## Red blood cell metabolites in elderly versus young adult humans (positive-mode LC-MS)

Red blood cells were separated by low-speed centrifugation from venous blood of healthy elderly people (around 81 years) and young adults (around 29 years), and their polar metabolites were measured by hydrophilic-interaction LC-MS in positive ion mode. Each sample comes from a different donor, so the comparison is between two age groups of unrelated individuals.

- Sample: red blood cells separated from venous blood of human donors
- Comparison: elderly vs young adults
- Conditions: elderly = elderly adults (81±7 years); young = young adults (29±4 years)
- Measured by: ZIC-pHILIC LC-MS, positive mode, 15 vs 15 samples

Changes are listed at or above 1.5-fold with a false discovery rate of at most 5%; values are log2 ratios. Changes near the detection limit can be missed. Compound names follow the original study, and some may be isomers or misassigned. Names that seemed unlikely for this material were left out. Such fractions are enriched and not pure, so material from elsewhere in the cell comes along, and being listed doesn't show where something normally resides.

Of 69 compounds tested, none was higher and 1 lower in “elderly” than in “young”.

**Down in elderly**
metabolite,log2_fold_change,consistent_replicates
N-Acetylcarnosine,-2.2,15/15

N-Acetylcarnosine is lower in red cells of elderly donors. It is an acetylated form of carnosine, a histidine-containing dipeptide found mainly in muscle with antioxidant and buffering roles. Diet, muscle mass and kidney function differ with age and may contribute.